Lipid species detected in human SH-SY5Y neuroblastoma cells by negative-mode lipidomics

Control and SPTSSA knockout SH-SY5Y neuroblastoma cells were cultured for two days before lipids were extracted with methyl tert-butyl ether. The lipids were analysed by reverse-phase liquid chromatography with tandem mass spectrometry in negative ion mode. Loss of SPTSSA leaves serine palmitoyltransferase paired with its alternative small subunit SPTSSB, which favours longer-chain substrates and so changes which sphingoid bases the cell makes. The list names the species detected across both lines together.

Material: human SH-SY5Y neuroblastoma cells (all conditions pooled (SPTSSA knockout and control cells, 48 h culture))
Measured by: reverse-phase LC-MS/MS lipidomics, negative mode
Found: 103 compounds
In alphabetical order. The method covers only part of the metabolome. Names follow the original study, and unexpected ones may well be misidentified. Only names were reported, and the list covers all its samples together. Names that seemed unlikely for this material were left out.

Cer 18:1;O2/24:1
PC 14:0_14:0
PC 14:0_16:0
PC 14:0_16:1
PC 14:0_18:1
PC 14:1_16:0
PC 15:0_18:1
PC 16:0_16:0
PC 16:0_16:1
PC 16:0_18:0
PC 16:0_18:1
PC 16:0_20:3
PC 16:0_20:4
PC 16:0_20:5
PC 16:0_22:4
PC 16:0_22:5
PC 16:0_22:6
PC 16:1_16:1
PC 16:1_17:1
PC 16:1_18:1 or PC 16:2_18:0 or PC 16:0_18:2
PC 16:1_18:2 or PC 14:0_20:3
PC 16:1_20:3 or PC 14:0_22:4 or PC 18:1_18:3
PC 16:1_20:4
PC 16:2_18:1 or PC 16:0_18:3
PC 17:0_18:1 or PC 16:0_19:1
PC 17:1_18:1
PC 17:1_20:4
PC 18:0_18:1
PC 18:0_20:3
PC 18:0_20:4
PC 18:0_22:3
PC 18:0_22:4
PC 18:0_22:5
PC 18:0_22:6
PC 18:1_18:1 or PC 16:0_20:2 or PC 18:0_18:2
PC 18:1_18:2
PC 18:1_20:1
PC 18:1_20:4
PC 18:1_22:5
PC 18:1_22:6
PC 18:2_20:4 or PC 16:1_22:5
PC O-16:0_20:4
PC O-18:0_16:0
PC P-18:0_16:0
PC P-18:0_18:1
PC P-18:0_20:4 or PC O-16:0_22:5
PE 14:0_18:1
PE 16:0_16:1
PE 16:0_18:0
PE 16:0_18:1
PE 16:0_18:2
PE 16:0_20:3
PE 16:0_20:4
PE 16:0_22:3
PE 16:0_22:4 or PE 18:1_20:3 or PE 16:1_22:3
PE 16:0_22:6
PE 16:1_18:0
PE 16:1_18:1
PE 17:0_18:1
PE 17:0_20:4
PE 17:1_18:0
PE 18:0_18:1
PE 18:0_18:2
PE 18:0_20:3
PE 18:0_20:4
PE 18:0_22:3
PE 18:0_22:4
PE 18:0_22:5
PE 18:0_22:6 or PE 18:1_22:5
PE 18:1_18:1
PE 18:1_20:4
PE 18:1_22:3
PE 18:1_22:6
PE P-16:0_20:4
PE P-16:0_22:4
PE P-16:0_22:6
PE P-18:0_18:1
PE P-18:0_20:4
PE P-18:0_22:3
PE P-18:0_22:4
PE P-18:0_22:5
PE P-18:0_22:6
PE P-18:1_16:0 or PE P-16:0_18:1
PE P-18:1_18:1
PE P-18:1_20:4
PE P-18:1_22:5
PE P-18:1_22:6
PE P-20:0_20:4
PG 16:0_18:1
PI 18:0_20:3
PI 18:0_20:4
PI 18:1_20:4
PS 18:0_18:1
SM 32:1;O2
SM 34:1;O2
SM 34:2;O2
SM 36:1;O2
SM 36:2;O2
SM 40:1;O2
SM 40:2;O2
SM 42:2;O2
SM 42:3;O2
SM 44:2;O2

Most identifications are phosphatidylcholines and phosphatidylethanolamines, and many of the latter are ether-linked plasmalogens carrying arachidonic or docosahexaenoic chains. Sphingomyelins are reported only as summed compositions, from 32:1 up to 44:2. Sphingomyelins built on C18 and C20 sphingoid bases therefore cannot be told apart from the names alone.